## Culture-medium metabolites of human Ect1/E6E7 ectocervical cells exposed to live Lactobacillus crispatus versus unexposed cells

Ect1/E6E7 ectocervical epithelial cells were exposed to live Lactobacillus crispatus for 24 hours, and their culture medium was compared with that of unexposed cells. L. crispatus is a lactic acid-producing species that marks a healthy vaginal microbiome.

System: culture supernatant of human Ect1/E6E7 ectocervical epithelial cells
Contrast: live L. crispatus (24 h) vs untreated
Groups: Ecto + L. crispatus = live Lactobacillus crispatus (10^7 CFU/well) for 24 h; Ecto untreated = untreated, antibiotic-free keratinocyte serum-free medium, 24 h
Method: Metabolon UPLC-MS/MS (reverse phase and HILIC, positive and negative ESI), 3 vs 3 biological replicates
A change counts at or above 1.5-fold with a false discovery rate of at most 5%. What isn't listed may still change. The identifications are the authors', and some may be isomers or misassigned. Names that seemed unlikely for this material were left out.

Of 178 compounds tested, 12 were higher and 2 lower in “Ecto + L. crispatus” than in “Ecto untreated”.

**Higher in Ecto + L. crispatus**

| name | factor |
| --- | --- |
| 4-Hydroxyphenyllactic acid | 13x |
| Succinic acid | 8.2x |
| Mevalonolactone | 7.4x |
| N-Acetylaspartic acid | 3.4x |
| Mannitol or Sorbitol | 3.3x |
| N-Formylmethionine | 3x |
| 3-Hydroxyhexanoic acid | 2.3x |
| Glycerophosphoglycerol | 2x |
| Inosine | 1.6x |

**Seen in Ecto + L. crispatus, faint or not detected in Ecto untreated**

| metabolite | replicates detected |
| --- | --- |
| Phenyllactic acid | 3/3 |
| 2-Hydroxyisocaproic acid | 3/3 |
| Ribulose or Xylulose | 3/3 |

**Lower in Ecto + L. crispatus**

| compound | factor |
| --- | --- |
| Cysteine-glutathione disulfide | 1.8x |
| 5'-Methylthioadenosine | 1.6x |

Aromatic lactic acids (4-hydroxyphenyllactic and phenyllactic acid), succinic acid and 2-hydroxyisocaproic acid are among the largest rises. These are typical lactobacillary fermentation products, so much of this change likely comes from the bacteria themselves rather than from altered host metabolism.